**Small molecules in cell-free whey from cow milk fermented by Lactococcus lactis kefir isolates**

Cow milk was fermented by kefir isolates of Lactococcus lactis for 96 h, or 168 h for a slower strain, and the whey was then separated by centrifugation and filter-sterilized. This spent whey served as the growth medium for acetic acid bacteria in a test of whether one kefir species feeds another. Metabolites were measured by flow-injection mass spectrometry in negative mode and annotated by accurate mass only.

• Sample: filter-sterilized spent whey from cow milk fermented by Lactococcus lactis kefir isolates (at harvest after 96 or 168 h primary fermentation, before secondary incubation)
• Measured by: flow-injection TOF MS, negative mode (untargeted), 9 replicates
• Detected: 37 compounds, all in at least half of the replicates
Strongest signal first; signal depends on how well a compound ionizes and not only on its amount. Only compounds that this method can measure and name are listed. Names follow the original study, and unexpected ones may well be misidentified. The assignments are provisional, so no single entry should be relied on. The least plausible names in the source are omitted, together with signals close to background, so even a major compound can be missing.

| rank | compound |
| --- | --- |
| 1 | Glucose 6-phosphate |
| 2 | Glucose |
| 3 | Glycerophosphoethanolamine |
| 4 | Malic acid |
| 5 | Uric acid |
| 6 | Lactic acid |
| 7 | Orotic acid |
| 8 | 3-Methyl-2-oxobutanoic acid |
| 9 | Creatinine |
| 10 | Succinic acid |
| 11 | N-Acetylneuraminic acid |
| 12 | Pantothenic acid |
| 13 | Glutamic acid |
| 14 | Acetic acid |
| 15 | Gluconic acid |
| 16 | Glycerol 3-phosphate |
| 17 | Pyruvic acid |
| 18 | Caprylic acid |
| 19 | Proline |
| 20 | 3-Phosphoglyceric acid |
| 21 | Aspartic acid |
| 22 | 3-Hydroxybutyric acid |
| 23 | Phenylalanine |
| 24 | Ketoleucine |
| 25 | Leucine |
| 26 | Phosphoenolpyruvic acid |
| 27 | 2-Isopropylmalic acid |
| 28 | Allantoin |
| 29 | 2-Oxoglutaric acid |
| 30 | Ornithine |
| 31 | Inosine |
| 32 | Tryptophan |
| 33 | Glutamine |
| 34 | Riboflavin |
| 35 | AMP |
| 36 | Lysine |
| 37 | Arginine |

Fermentation products such as lactic and succinic acid sit among the most intense ions. The amino acids proline and aspartate, which can be released as casein is broken down, are also detected. Strains and fermentation times are pooled here.